== CAR 6:0;DC ==

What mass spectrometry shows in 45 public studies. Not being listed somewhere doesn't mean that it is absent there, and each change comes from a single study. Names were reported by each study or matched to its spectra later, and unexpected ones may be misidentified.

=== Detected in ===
• blood plasma (Homo sapiens) [11 studies]
• blood serum (Homo sapiens) [9 studies]
• blood serum (Mus musculus) [7 studies]
• urine (Homo sapiens) [4 studies]
• blood plasma (Mus musculus) [3 studies]
• liver (Mus musculus) [3 studies]
• feces (Homo sapiens) [2 studies]
• liver (Bos grunniens) [1 study]
• colostrum (Homo sapiens) [1 study]
• dried blood spot (Homo sapiens) [1 study]
• meconium (Homo sapiens) [1 study]
• MCF-7 cells (Homo sapiens) [1 study]
• MDA-MB-231 cells (Homo sapiens) [1 study]
• glioblastoma xenograft (Homo sapiens with Mus musculus) [1 study]
• cecal contents (Mus musculus) [1 study]
• placenta (Mus musculus) [1 study]
• fetal serum (Mus musculus) [1 study]
• quadriceps muscle (Mus musculus) [1 study]
• brain (Mus musculus) [1 study]
• striatum (Mus musculus) [1 study]
• blood serum (Sus scrofa) [1 study]

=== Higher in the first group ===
• transplant recipients at acute GVHD onset vs healthy sibling donors — human EDTA blood plasma from adults in HLA-identical sibling stem cell transplant pairs — 2.2x (n=26)
• high-fat diet vs standard diet, wild type — blood serum of adult male C57BL/6J mice — 2.1x (n=4)
• high-fat diet vs standard diet, NQO1 transgenic — blood serum of adult male C57BL/6J mice — 1.8x (n=5)
• calorie restriction (fasted overnight) vs ad libitum feeding (not fasted) — blood serum of 87-week-old female C57BL/6J mice — 2.9x (n=8)
• calorie restriction in two meals (fasted overnight) vs ad libitum feeding (not fasted) — blood serum of 87-week-old female C57BL/6J mice — 1.8x (n=8)
• 8 h time-restricted feeding (fasted overnight) vs ad libitum feeding (not fasted) — blood serum of 87-week-old female C57BL/6J mice — 1.7x (n=7)
• high-fat diet vs standard diet, wild type — liver of adult male C57BL/6J mice — 1.5x (n=5)

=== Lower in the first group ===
• postnatal day 56 vs postnatal day 21, vehicle-treated — liver of C57BL/6 mice — 1.8x (n=6)